# Serum metabolites in chronic kidney disease versus healthy adults (positive-ion LC-MS)

Fasting serum from patients with chronic kidney disease was compared with serum from healthy volunteers. Samples were profiled by untargeted reversed-phase LC-MS in positive ion mode. Reduced glomerular filtration and tubular secretion lead to accumulation of many small solutes in the blood.

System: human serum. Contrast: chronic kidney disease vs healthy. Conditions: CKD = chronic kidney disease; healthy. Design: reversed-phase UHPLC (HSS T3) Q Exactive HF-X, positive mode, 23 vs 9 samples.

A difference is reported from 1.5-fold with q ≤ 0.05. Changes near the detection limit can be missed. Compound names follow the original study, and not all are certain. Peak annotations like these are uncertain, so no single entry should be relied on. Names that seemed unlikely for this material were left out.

Of 81 compounds compared, 20 were higher and 10 lower in “CKD” than in “healthy”.

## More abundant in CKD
name,factor
Methylimidazoleacetic acid,9.4x
Glycocholic acid,6.3x
"N2,N2-Dimethylguanosine",5.9x
Phenylacetylglutamine,5.4x
Pro-Leu,4.6x
Trimethylamine N-oxide,3.9x
Kynurenic acid,3.8x
N-Acetyltryptophan,3.7x
3-Methylhistidine,3.2x
gamma-Glu-Phe,3x
N2-Acetylornithine,2.6x
4-Pyridoxic acid,2.5x
"N6,N6,N6-Trimethyllysine",2.4x
CAR 4:0,2.3x
Ala-Ile,2.3x
N1-Methyl-4-pyridone-3-carboxamide,2x
Glu-Leu,1.8x
Citrulline,1.8x
N-Lactoyl-phenylalanine,1.6x
LPE 18:1,1.6x

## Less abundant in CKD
metabolite,factor
1-Methylnicotinamide,2.4x
Pipecolic acid,2.3x
Creatine,2x
CAR 12:0,2x
Tryptophan,1.9x
CAR 10:0,1.9x
Caffeine,1.8x
PC 32:2,1.6x
Tyrosine,1.6x
LPC 15:0,1.5x

Several known retention solutes are higher in patients. These include phenylacetylglutamine and trimethylamine N-oxide, both of gut-microbial origin, as well as the modified nucleoside N2,N2-dimethylguanosine, kynurenic acid, 4-pyridoxic acid and methylimidazoleacetic acid. Tryptophan and tyrosine are lower. Lower caffeine may reflect dietary differences rather than metabolism.